# Metabolites detected in rat serum by positive-mode untargeted LC-MS

Serum came from control rats and from rats given a high-fat diet with low-dose streptozotocin to model type 2 diabetes with painful neuropathy. The study examined links between gut microbiota, microbially modified bile acids and pain. Extracts were analysed by reversed-phase LC-MS in positive ion mode, and the list gives compounds identified across all animals pooled.

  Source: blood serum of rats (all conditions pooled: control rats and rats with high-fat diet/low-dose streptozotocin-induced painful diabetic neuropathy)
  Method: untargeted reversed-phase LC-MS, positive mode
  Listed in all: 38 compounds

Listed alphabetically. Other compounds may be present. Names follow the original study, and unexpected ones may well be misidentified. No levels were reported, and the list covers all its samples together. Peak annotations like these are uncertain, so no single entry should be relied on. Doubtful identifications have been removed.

  1-Methyladenosine
  1-Methylguanine
  1-Methylhistamine
  12-Ketolithocholic acid
  4-Pyridoxic acid
  5-Hydroxyindoleacetic acid
  5-Methyluridine
  7-Ketolithocholic acid
  Citrulline
  Creatine
  gamma-Glu-Leu
  gamma-Glu-Val
  Glutamic acid
  Glutamine
  Gly-Pro
  Hippuric acid
  Histidine
  Isoleucine
  Kynurenic acid
  Linoleoyl ethanolamide
  LPC 18:0
  LPC O-16:0
  Methionine sulfoxide
  Methylimidazoleacetic acid
  N-Acetylarginine
  N1-Acetylspermidine
  Nicotinamide
  Palmitoylethanolamide
  Pantothenic acid
  Phenylpropionylglycine
  Pipecolic acid
  Pyridoxine
  Stearoyl ethanolamide
  Thymine
  Trimethylamine N-oxide
  Tyrosine
  Uracil
  Urocanic acid

The identifications include host–microbe co-metabolites such as hippuric acid, trimethylamine N-oxide and phenylpropionylglycine, and keto bile acids (7-ketolithocholic and 12-ketolithocholic acids) that arise from bacterial oxidation. N-acylethanolamines such as palmitoylethanolamide, stearoyl ethanolamide and linoleoyl ethanolamide, lipid signalling molecules, were also detected, together with B-vitamin-related compounds like pyridoxine, 4-pyridoxic acid, nicotinamide and pantothenic acid.